## Metabolites annotated in human serum by negative-mode reverse-phase LC-MS

Serum from healthy controls and from people with bronchial asthma was profiled by untargeted reverse-phase liquid chromatography–mass spectrometry in negative ionization mode. The asthma patients were sorted into two Traditional Chinese Medicine syndrome patterns, lung-qi deficiency and phlegm-dampness obstructing the lungs. This page lists the compounds annotated across all participants together, without amounts.

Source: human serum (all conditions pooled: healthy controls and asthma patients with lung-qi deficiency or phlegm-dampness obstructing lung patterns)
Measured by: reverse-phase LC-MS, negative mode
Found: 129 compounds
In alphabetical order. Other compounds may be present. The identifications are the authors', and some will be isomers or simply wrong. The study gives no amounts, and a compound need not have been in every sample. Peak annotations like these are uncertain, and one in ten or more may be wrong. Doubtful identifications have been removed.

12,13-DiHOME
12-Ketolithocholic acid
2-Aminoadipic acid
2-Hydroxyisobutyric acid
2-Hydroxyisocaproic acid
2-Oxobutanoic acid
2-Oxoglutaric acid
3-Carboxy-4-methyl-5-pentyl-2-furanpropanoic acid
3-Hydroxydecanoic acid
3-Hydroxydodecanoic acid
3-Hydroxyisovaleric acid
3-Hydroxymyristic acid
3-Hydroxysebacic acid
3-Methyl-2-oxovaleric acid
4-Ethylcatechol sulfate
5-Acetylamino-6-formylamino-3-methyluracil
5-Hydroxyindoleacetic acid
9,10-DiHOME
Acetylglycine
Adrenic acid
Androsterone glucuronide
Androsterone sulfate
Arachidic acid
Arginine
Aspartic acid
Azelaic acid
Benzoic acid
Bilirubin
Biliverdin
Cholesterol sulfate
Citric acid
CMPF
Cortisol
Cortisone
Creatinine
Cystine
Dehydroepiandrosterone sulfate
EPA
Erythronic acid
FA 16:1
FA 20:2
FA 20:3
FA 20:4
FA 22:5
Glucose
Glutamic acid
Glutamine
Glyceric acid
Glycine
Glycochenodeoxycholic acid 3-sulfate
Glycocholic acid
Glycodeoxycholic acid
Glycolic acid
Heptadecanoic acid
Hexadecanedioic acid
Hippuric acid
Histidine
Homovanillic acid sulfate
Hydrocinnamic acid
Hydroxyphenyllactic acid
Hypoxanthine
Indole-3-acetic acid
Indole-3-propionic acid
Indolelactic acid
Indoxyl sulfate
Inosine
Isocitric acid
Isoleucine
Ketoleucine
Kynurenine
Lauric acid
Leucine
Lithocholic acid 3-sulfate
LPA 18:2
LPA 20:4
LPC 16:0
LPC 18:1
LPC 18:2
LPE 16:0
LPI 20:4
Lysine
Malic acid
Methionine
Methylmalonic acid
Myristic acid
N-Acetylalanine
N-Acetylleucine
N-Acetylphenylalanine
N-Acetyltryptophan
N-Acetylvaline
N-Lactoyl-phenylalanine
N2,N2-Dimethylguanosine
Ornithine
p-Cresol sulfate
PC 16:0_18:1
PC 18:0_22:6
PC 18:1_18:1
PE 18:0_22:6
PE 18:1_18:2
Pentadecanoic acid
Phenylacetylglutamine
Phenylalanine
Phenyllactic acid
Phenylpyruvic acid
Pipecolic acid
Proline
Pseudouridine
Pyroglutamic acid
Pyruvic acid
S1P
Sebacic acid
Serine
Suberic acid
Succinic acid
Sulfate
Taurine
Taurochenodeoxycholic acid
Taurocholic acid
Tetradecanedioic acid
Theophylline
Threonine
Tryptophan
Tyrosine
Undecanedioic acid
Uracil
Uric acid
Urocanic acid
Ursodeoxycholic acid
Valine

Negative mode favours acidic compounds, so the list is rich in free fatty acids, organic acids of the citric acid cycle, and conjugated bile acids such as glycocholic and taurocholic acid. Several entries come from gut microbes or diet, including indoxyl sulfate, p-cresol sulfate, hippuric acid, phenylacetylglutamine and indole-3-propionic acid. Theophylline and the uracil derivative 5-acetylamino-6-formylamino-3-methyluracil are caffeine breakdown products, although theophylline is also an asthma medication.